# CMP-N-glycoloylneuraminic acid

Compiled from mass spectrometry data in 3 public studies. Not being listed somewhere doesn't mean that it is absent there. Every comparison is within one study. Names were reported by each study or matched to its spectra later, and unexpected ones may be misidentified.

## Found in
* colon (Macaca fascicularis) | 1 study
* lung (Mus musculus) | 1 study
* macrophages (Mus musculus) | 1 study

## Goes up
* LPS-induced acute lung injury vs PBS, in lung tissue of mice: 1.5× (n=10)